Annotated metabolites in the choanosome of the deep-sea sponge Weberella bursa from the Davis Strait, 240–920 m

Weberella bursa is a North Atlantic deep-sea demosponge thought to host relatively few microbes, unlike the co-occurring Geodia barretti and Stryphnus fortis. Inner tissue (choanosome) was taken from specimens trawled in the Davis Strait at depths above 1000 m. Most came from the Irminger Current water mass, but the two shallowest were influenced by slope water. Extracts were profiled by liquid chromatography–mass spectrometry, and only a panel of manually annotated compounds is reported.

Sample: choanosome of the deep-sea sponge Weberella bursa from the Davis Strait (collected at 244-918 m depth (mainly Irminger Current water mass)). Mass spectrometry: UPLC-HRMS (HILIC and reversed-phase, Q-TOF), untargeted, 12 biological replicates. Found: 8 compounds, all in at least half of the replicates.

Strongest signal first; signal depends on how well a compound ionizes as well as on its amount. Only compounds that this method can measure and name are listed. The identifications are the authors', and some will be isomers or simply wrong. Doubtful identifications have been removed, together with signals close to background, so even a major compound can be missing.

Choline; Cyclo(Pro-Arg); Betaine; Arsenobetaine; Creatine; 2-Methylbutyrylcarnitine; Carnitine; Acetylcholine.

Signal is concentrated in small polar compounds: choline, cyclo(Pro-Arg), betaine, arsenobetaine and creatine.